# FA 20:3

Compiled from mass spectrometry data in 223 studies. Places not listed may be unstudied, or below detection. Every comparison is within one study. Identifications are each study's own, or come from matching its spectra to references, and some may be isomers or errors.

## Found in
- blood plasma (Homo sapiens)	23 studies
- blood serum (Homo sapiens)	19 studies
- blood serum (Mus musculus)	18 studies
- feces (Mus musculus)	17 studies
- feces (Homo sapiens)	11 studies
- liver (Mus musculus)	10 studies
- heart (Mus musculus)	9 studies
- cecal contents (Mus musculus)	5 studies
- blood serum (Rattus norvegicus)	5 studies
- blood plasma (Mus musculus)	4 studies
- blood serum (Sus scrofa)	4 studies
- gastrocnemius muscle (Mus musculus)	3 studies
- liver (Eleutheronema tetradactylum)	2 studies
- HCT116 cells (Homo sapiens)	2 studies
- breast milk (Homo sapiens)	2 studies
- colon contents (Mus musculus)	2 studies
- skeletal muscle (Mus musculus)	2 studies
- cerebral cortex (Mus musculus)	2 studies
- quadriceps muscle (Mus musculus)	2 studies
- brain (Mus musculus)	2 studies
- kidney (Rattus norvegicus)	2 studies
- milk (Ailuropoda melanoleuca)	1 study
- skin (Anas platyrhynchos)	1 study
- larva (Anisakis simplex)	1 study
- liver (Aquarana catesbeiana)	1 study
- kefir (Bos taurus)	1 study
- CHO cells (Cricetulus griseus)	1 study
- kidney marrow (Danio rerio)	1 study
- intestine (Eleutheronema tetradactylum)	1 study
- hepatopancreas (Eriocheir sinensis)	1 study
- feces (Felis catus)	1 study
- cecal contents (Gallus gallus)	1 study
- liver (Gallus gallus)	1 study
- HEK293 cells (Homo sapiens)	1 study
- blood (Homo sapiens)	1 study
- saliva (Homo sapiens)	1 study
- HONE-1 cells (Homo sapiens)	1 study
- HCCLM3 cells (Homo sapiens)	1 study
- myometrium (Homo sapiens)	1 study
- colorectal tumor (Homo sapiens)	1 study
- NCI-H2452 cells (Homo sapiens)	1 study
- iPSC-derived neural cells (Homo sapiens)	1 study
- aortic valve (Homo sapiens)	1 study
- HEK293T cells (Homo sapiens)	1 study
- skeletal muscle (Homo sapiens)	1 study
- heart left ventricle (Homo sapiens)	1 study
- colostrum (Homo sapiens)	1 study
- stomach (Homo sapiens)	1 study
- diabetic foot ulcer (Homo sapiens with Staphylococcus aureus)	1 study
- HEC-1-B cells (Homo sapiens)	1 study
- tear fluid (Homo sapiens)	1 study
- N/TERT-1 cells (Homo sapiens)	1 study
- A549 cells (Homo sapiens)	1 study
- A549 cells (Homo sapiens with Alphainfluenzavirus influenzae)	1 study
- 786-O xenograft tumor (Homo sapiens with Mus musculus)	1 study
- biliary organoids (Homo sapiens)	1 study
- bronchial epithelial lining fluid (Homo sapiens)	1 study
- Ramos cells (Homo sapiens)	1 study
- B cells (Homo sapiens with Human gammaherpesvirus 4)	1 study
- PC-3M cells (Homo sapiens)	1 study
- lung (Homo sapiens)	1 study
- skin (Homo sapiens)	1 study
- patient-derived xenograft tumor (Homo sapiens with Mus musculus)	1 study
- breast tumor (Homo sapiens)	1 study
- meconium (Homo sapiens)	1 study
- uterine fluid (Homo sapiens)	1 study
- semen (Homo sapiens)	1 study
- MCF-7 cells (Homo sapiens)	1 study
- MDA-MB-231 cells (Homo sapiens)	1 study
- esophageal squamous cell carcinoma cells (Homo sapiens)	1 study
- glioblastoma xenograft (Homo sapiens with Mus musculus)	1 study
- brain organoids (Homo sapiens)	1 study
- corpus callosum (Homo sapiens)	1 study
- PANC-1 cells (Homo sapiens)	1 study
- SW1990 cells (Homo sapiens)	1 study
- pancreas (Homo sapiens)	1 study
- Panc 10.05 cells (Homo sapiens)	1 study
- ISE6 cells (Ixodes scapularis)	1 study
- ISE6 cells (Ixodes scapularis with Anaplasma phagocytophilum)	1 study
- ISE6 cells (Ixodes scapularis with Borrelia burgdorferi)	1 study
- ISE6 cells (Ixodes scapularis with Rickettsia buchneri)	1 study
- anterior insular cortex (Macaca fascicularis)	1 study
- parietal cortex (Macaca fascicularis)	1 study
- primary visual cortex (Macaca fascicularis)	1 study
- colon (Macaca fascicularis)	1 study
- bone marrow-derived dendritic cells (Mus musculus)	1 study
- testis (Mus musculus)	1 study
- heart left ventricle (Mus musculus)	1 study
- group 2 innate lymphoid cells (Mus musculus)	1 study
- bone marrow-derived osteoclasts (Mus musculus)	1 study
- hepatocellular carcinoma (Mus musculus)	1 study
- skin wound (Mus musculus)	1 study
- feces (Mus musculus with Limosilactobacillus fermentum)	1 study
- skin (Mus musculus)	1 study
- tear fluid (Mus musculus)	1 study
- MSIE cells (Mus musculus)	1 study
- feces (Mus musculus with Saccharomyces boulardii)	1 study
- colon (Mus musculus)	1 study
- hepatocytes (Mus musculus)	1 study
- left ventricle (Mus musculus)	1 study
- subcutaneous adipose tissue (Mus musculus)	1 study
- lung (Mus musculus)	1 study
- colonic contents (Mus musculus)	1 study
- epididymal white adipose tissue (Mus musculus)	1 study
- visceral white adipose tissue (Mus musculus)	1 study
- embryonic stem cells (Mus musculus)	1 study
- prostate (Mus musculus)	1 study
- placenta (Mus musculus)	1 study
- fetal serum (Mus musculus)	1 study
- brown adipose tissue (Mus musculus)	1 study
- kidney (Mus musculus)	1 study
- embryonic fibroblasts (Mus musculus)	1 study
- inguinal white adipose tissue (Mus musculus)	1 study
- gonadal white adipose tissue (Mus musculus)	1 study
- retina (Mus musculus)	1 study
- striatum (Mus musculus)	1 study
- blood serum (Mus musculus with Babesia microti)	1 study
- longissimus dorsi muscle (Ovis aries)	1 study
- blood plasma (Rattus norvegicus)	1 study
- liver (Rattus norvegicus)	1 study
- cecal content (Rattus norvegicus)	1 study
- esophagus (Rattus norvegicus)	1 study
- feces (Rattus norvegicus)	1 study
- INS-1 cells (Rattus norvegicus)	1 study
- inguinal white adipose tissue (Rattus norvegicus)	1 study
- backfat (Sus scrofa)	1 study
- jejunum (Sus scrofa)	1 study
- feces (Sus scrofa)	1 study
- subcutaneous adipose tissue (Sus scrofa)	1 study
- heart (Sus scrofa)	1 study
- liver (Sus scrofa)	1 study
- kefir (microbial community with Bos taurus)	1 study

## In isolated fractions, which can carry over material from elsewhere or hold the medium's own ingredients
- Huh7 cells, Golgi apparatus (Homo sapiens)	1 study
- glioblastoma stem cells, culture medium (Homo sapiens)	1 study
- glioblastoma stem cells, culture medium (Homo sapiens with Rattus norvegicus)	1 study
- U251 cells, Golgi apparatus (Homo sapiens)	1 study
- brain, Golgi apparatus (Homo sapiens)	1 study
- brain organoids, culture medium (Rattus norvegicus)	1 study

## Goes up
- acute GvHD onset vs no GvHD, both after allogeneic stem cell transplant — EDTA blood plasma of adults — 2.2x (n=12)
- transplant recipients at acute GvHD onset vs healthy sibling donors — EDTA blood plasma of adults — 2.1x (n=12)
- control purified diet vs chow, at baseline (0 h) — blood serum of mice — 1.8x (n=5)
- control purified diet vs chow — feces of mice — 3x (n=5)
- doxorubicin (5 mg/kg weekly, 5 weeks) vs saline — feces of male C57BL/6 mice — 2.5x (n=8)
- podophyllotoxin vs control — colonic feces of Sprague-Dawley rats — 11x (n=7)
- alimentary small cell lymphoma vs healthy — feces of pet cats — 3.8x (n=11)
- infants vs their mothers — human feces — 4.6x (n=65)
- two-hit HFpEF (high-fat diet + L-NAME) vs control — heart tissue of mice — 2.7x (n=3)
- early-stage lung adenocarcinoma tumour vs paired normal adjacent tissue — resected lung tissue from patients with early-stage lung adenocarcinoma — 1.7x (n=65)
- Hi-MYC vs wild type, both on control diet — dorsolateral prostate lobes of 24-week-old FVB mice — 10x (n=6)
- Hi-MYC vs wild type, both on high-fat diet — dorsolateral prostate lobes of 24-week-old FVB mice — 12x (n=6)
- embryonic day 21 vs embryonic day 15 — skin of female Yulin black duck embryos — 2.3x (n=6)
- acute wound edge day 7 vs unwounded skin — skin biopsies from the lower leg of older human adults — 4.2x (n=13)
- acute wound edge day 7 vs day 1 — skin biopsies from the lower leg of older human adults — 3.6x (n=13)
- chronic venous ulcer edge vs unwounded skin — skin biopsies from the lower leg of older human adults — 2.6x (n=9)

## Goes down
- ketogenic diet vs control purified diet, at baseline (0 h) — blood serum of mice — 1.7x (n=5)
- Charles River (hyperparasitemia-susceptible) vs Jackson (resistant) vendor mice — blood serum of 7-week-old female C57BL/6 mice — 1.6x (n=6)
- end-stage renal disease vs healthy — blood serum of adults — 1.6x (n=68)
- Babesia microti infection, 9 days vs non-infected — serum of female BALB/c mice — 1.6x (n=8)
- calorie restriction (fasted overnight) vs ad libitum feeding (not fasted) — blood serum of 87-week-old female C57BL/6J mice — 1.5x (n=8)
- Darapladib vs no inhibitor, both during 5 days of RANKL-induced osteoclast differentiation — osteoclasts differentiated with RANKL from mouse bone marrow-derived macrophages — 2.3x (n=5)
- chick CAM engraftment vs ex vivo slice culture, day 7 — human primary triple-negative breast cancer patient-derived xenograft tumour tissue — 2x (n=3)
- A769662 (8 h) vs DMSO — SV40 large T-immortalized mouse embryonic fibroblasts — 1.7x (n=3)
- A769662 plus erastin vs erastin alone (8 h) — SV40 large T-immortalized mouse embryonic fibroblasts — 1.8x (n=3)
- ketogenic diet vs control purified diet — feces of mice — 2.2x (n=5)
- antibiotic treatment vs untreated — feces of female C57BL/6J mice — 5.6x (n=8)
- ECI2 overexpression vs negative control vector — human HCT116 colorectal cancer cells — 1.6x (n=3)
- ERRα knockout vs wild type — hearts of 15-week-old male FVB mice — 2x (n=8)
- high-fat diet vs normal control chow — kidneys of 8-month-old female C57BL/6J mice — 1.6x (n=3)
- PDAC tumor vs non-tumor pancreatic tissue — pancreatic tissue from patients with pancreatic ductal adenocarcinoma — 2.8x (n=33)

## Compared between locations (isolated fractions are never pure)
- ipsilateral vs contralateral hemisphere, 4 weeks after stroke — brain tissue (cortex, hippocampus and thalamus) of male C57BL/6J mice — 1.6x higher (n=7)